# Distribution of polar metabolites across human whole blood, plasma and red blood cells

Blood from fasted healthy adults was sampled in three ways: as whole blood, and as plasma and red blood cells separated by a gentle low-speed spin. Each was quenched in cold methanol and analysed by negative-mode HILIC LC-MS. The comparison shows which compounds are held inside red cells and which circulate freely.

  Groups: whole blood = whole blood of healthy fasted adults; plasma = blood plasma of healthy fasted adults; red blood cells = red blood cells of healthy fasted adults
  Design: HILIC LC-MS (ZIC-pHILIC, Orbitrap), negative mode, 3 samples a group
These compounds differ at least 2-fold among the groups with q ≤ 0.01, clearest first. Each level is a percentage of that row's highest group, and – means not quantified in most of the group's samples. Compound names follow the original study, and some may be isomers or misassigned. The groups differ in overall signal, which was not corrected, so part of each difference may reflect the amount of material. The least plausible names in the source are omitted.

Phosphoglyceric acid: whole blood = 68, plasma = <1, red blood cells = 100; 6-Phosphogluconic acid: whole blood = 58, plasma = 2, red blood cells = 100; GTP: whole blood = 64, plasma = 2, red blood cells = 100; GDP: whole blood = 86, plasma = 4, red blood cells = 100; Pentose phosphate: whole blood = 89, plasma = 2, red blood cells = 100; UDP-glucose: whole blood = 67, plasma = 5, red blood cells = 100; Fructose 6-phosphate: whole blood = 63, plasma = 8, red blood cells = 100; Glucose 6-phosphate: whole blood = 67, plasma = 7, red blood cells = 100; UDP-glucuronic acid: whole blood = 64, plasma = 9, red blood cells = 100; Gluconic acid: whole blood = 69, plasma = 12, red blood cells = 100; Glycerol 2-phosphate: whole blood = 68, plasma = 14, red blood cells = 100; Citric acid: whole blood = 25, plasma = 100, red blood cells = 15; CTP: whole blood = 97, plasma = 18, red blood cells = 100; Aspartic acid: whole blood = 63, plasma = 21, red blood cells = 100; UDP-N-acetylglucosamine: whole blood = 85, plasma = 21, red blood cells = 100.

Sugar phosphates, nucleotides and nucleotide sugars peak in red blood cells, reach intermediate levels in whole blood and are low in plasma, consistent with their being made and trapped inside cells. Citrate instead peaks in plasma; since heparin, not citrate, was the anticoagulant, this reflects endogenous circulating citrate.